## Phe-Thr

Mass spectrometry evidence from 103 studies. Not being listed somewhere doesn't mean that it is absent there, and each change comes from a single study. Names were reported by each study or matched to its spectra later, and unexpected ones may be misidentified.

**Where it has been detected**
feces (Mus musculus)	11 studies
feces (Homo sapiens)	6 studies
cecal contents (Mus musculus)	6 studies
liver (Mus musculus)	4 studies
colon contents (Mus musculus)	4 studies
intestinal contents (Larimichthys crocea)	2 studies
intestinal contents (Mus musculus)	2 studies
leaf (Nicotiana tabacum)	2 studies
intestinal contents (Acrossocheilus fasciatus)	1 study
salivary gland (Aedes aegypti)	1 study
abdomen (Apis mellifera)	1 study
whole plant (Arabidopsis thaliana)	1 study
leaf (Arabidopsis thaliana)	1 study
leaf (Arabidopsis thaliana with Pseudomonas syringae)	1 study
fruiting body (Auricularia heimuer)	1 study
leaf (Avena sativa)	1 study
cultured cells (Bacillus siamensis)	1 study
rumen fluid (Bos grunniens)	1 study
jejunum (Bos grunniens)	1 study
jejunum (Bos grunniens with Escherichia coli)	1 study
jejunum (Bos grunniens with Escherichia coli with Pediococcus pentosaceus)	1 study
jejunal contents (Bos taurus)	1 study
feces (Bos taurus)	1 study
rumen fluid (Capra hircus)	1 study
seed (Chenopodium album)	1 study
seed (Chenopodium formosanum)	1 study
seed (Chenopodium quinoa)	1 study
root (Cucurbita pepo)	1 study
cultured cells (Escherichia coli)	1 study
intestinal contents (Gallus gallus)	1 study
cecal contents (Gallus gallus)	1 study
cecum (Gallus gallus)	1 study
jejunal contents (Gallus gallus)	1 study
leaf (Ginkgo biloba)	1 study
HepG2 cells (Homo sapiens)	1 study
HCT116 cells (Homo sapiens)	1 study
HEK293 cells (Homo sapiens)	1 study
stomach (Homo sapiens)	1 study
diabetic foot ulcer (Homo sapiens with Staphylococcus aureus)	1 study
saliva (Homo sapiens)	1 study
seminal plasma (Homo sapiens)	1 study
A549 cells (Homo sapiens)	1 study
A549 cells (Homo sapiens with Alphainfluenzavirus influenzae)	1 study
biliary organoids (Homo sapiens)	1 study
H9 embryonic stem cells (Homo sapiens)	1 study
cultured cells (Klebsiella pneumoniae)	1 study
intestinal contents (Micropterus salmoides)	1 study
tumor-associated macrophages (Mus musculus)	1 study
blood serum (Mus musculus)	1 study
RAW264.7 cells (Mus musculus)	1 study
colon (Mus musculus)	1 study
feces (Mus musculus with Saccharomyces boulardii)	1 study
intestine (Mus musculus)	1 study
gastrocnemius muscle (Mus musculus)	1 study
gut contents (Mus musculus)	1 study
intestinal contents (Mus musculus with Escherichia coli)	1 study
root (Nicotiana tabacum)	1 study
rumen fluid (Ovis aries)	1 study
feces (Ovis aries)	1 study
longissimus dorsi muscle (Ovis aries)	1 study
cecal contents (Rattus norvegicus)	1 study
esophagus (Rattus norvegicus)	1 study
feces (Rattus norvegicus)	1 study
cultured cells (Salmonella enterica)	1 study
intestine (Seriola dumerili)	1 study
midgut (Sesamia inferens)	1 study
intestinal contents (Siniperca chuatsi)	1 study
shoot (Solanum tuberosum)	1 study
cultured cells (Staphylococcus aureus)	1 study
cultured cells (Streptomyces coelicolor)	1 study
feces (Trachemys scripta elegans)	1 study
mycelium (Verticillium dahliae)	1 study
leaf (Zea mays)	1 study
forest soil (microbial community)	1 study

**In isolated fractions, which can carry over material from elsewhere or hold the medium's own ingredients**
cultured cells, culture medium (Saccharomyces cerevisiae)	2 studies
cultured cells, culture medium (Akkermansia muciniphila)	1 study
cell suspension culture, soluble fraction (Arabidopsis thaliana)	1 study
cultured cells, culture medium (Enterococcus faecium)	1 study
root, root exudates (Glycine max)	1 study
root, root exudates (Musa acuminata)	1 study
cultured cells, culture medium (Pseudarthrobacter oxydans)	1 study
cultured cells, culture medium (Rhizopus microsporus)	1 study
cultured cells, culture medium (Saccharomyces cerevisiae with Weissella confusa)	1 study
cultured cells, culture medium (Weissella confusa)	1 study

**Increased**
cecal contents of male C57BL/6J mice | high-fat diet vs normal chow, both under normal light/dark cycle | 7.5× (n=6)
feces of mice | high-fat diet vs control diet | 4.4× (n=3)
liver of young male C57BL/6J mice | 30% cellulose fiber diet vs regular diet | 3× (n=5)

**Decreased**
caecal contents of male rats | chronic restraint stress vs no stress | 1.9× (n=6)
culture supernatant of Saccharomyces cerevisiae F23 | Weissella confusa-conditioned medium vs fresh YPDM | 1.7× (n=3)
culture supernatant of Saccharomyces cerevisiae F23 vs culture supernatant of Weissella confusa AR1038 grown in YPDM, filter-sterilized | after vs before S. cerevisiae F23 cultivation in Weissella-conditioned medium | 5.7× (n=3)
human stool | post-cholecystectomy diarrhea vs healthy | 2× (n=17)
liver of C57BL/6 mice | high-fat high-sucrose diet vs low-fat low-sucrose diet | 2.4× (n=8)